Small molecules detected by GC-MS in blood serum of uninfected female C57BL/6 mice

Blood serum was collected from healthy, untreated and uninfected adult female C57BL/6 mice. These mice were the baseline group in a study of how gut bacteria shape the body's response to bladder infection with uropathogenic Escherichia coli. The serum was chemically derivatized and analysed by gas chromatography–mass spectrometry, which suits small polar metabolites such as amino acids, organic acids, sugars and fatty acids.

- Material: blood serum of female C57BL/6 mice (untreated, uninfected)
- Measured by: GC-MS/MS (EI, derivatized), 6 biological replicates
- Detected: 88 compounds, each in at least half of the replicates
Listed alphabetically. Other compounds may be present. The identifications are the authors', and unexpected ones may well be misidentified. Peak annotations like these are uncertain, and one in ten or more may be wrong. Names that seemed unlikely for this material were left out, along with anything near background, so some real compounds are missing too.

- 1,5-Anhydroglucitol
- 2,3-Dihydroxybutyric acid
- 2-Hydroxybutyric acid
- 2-Hydroxyglutaric acid
- 2-Oxoglutaric acid
- 3,4-Dihydroxybutyric acid
- 3-Aminoisobutyric acid
- 3-Hydroxybutyric acid
- 3-Methyl-2-oxobutanoic acid
- 3-Methyl-2-oxovaleric acid
- 3-Methylhistidine
- 4-Hydroxyphenyllactic acid
- 4-Hydroxyproline
- Aconitic acid
- Alanine
- alpha-Tocopherol
- Arachidonic acid
- Ascorbic acid
- Asparagine
- Aspartic acid
- Benzoic acid
- Capric acid
- Cholesterol
- Cholic acid
- Citric acid
- Citrulline
- Creatinine
- Cysteine
- Cystine
- Docosahexaenoic acid
- Erythronic acid
- Ethanolamine
- Fumaric acid
- Gluconic acid
- Glucose
- Glucuronic acid
- Glutamic acid
- Glutamine
- Glyceric acid
- Glycerol
- Glycerol 3-phosphate
- Glycine
- Glycolic acid
- Guanidoacetic acid
- Hippuric acid
- Histidine
- Indole-3-propionic acid
- Indolelactic acid
- Indoxyl sulfate
- Isocitric acid
- Isoleucine
- Lactic acid
- Lauric acid
- Leucine
- Linoleic acid
- Lysine
- Malic acid
- Methionine
- MG 16:0
- MG 18:0
- MG 18:1
- myo-Inositol
- Myristic acid
- Nicotinamide
- Oleic acid
- Ornithine
- Palmitic acid
- Palmitoleic acid
- Pantothenic acid
- Pentadecanoic acid
- Phenylalanine
- Pipecolic acid
- Proline
- Pseudouridine
- Pyroglutamic acid
- Pyruvic acid
- Serine
- Stearic acid
- Succinic acid
- Taurine
- Threonic acid
- Threonine
- Tryptophan
- Tyrosine
- Uracil
- Urea
- Uric acid
- Valine

The list covers the main classes expected in circulating blood. These include amino acids, central carbon intermediates such as lactate, pyruvate, citrate and 2-oxoglutarate, glucose and 1,5-anhydroglucitol, free fatty acids, cholesterol and urea-cycle compounds. Several compounds made by gut bacteria or derived from them were also detected, including indole-3-propionic acid, indoxyl sulfate and hippuric acid.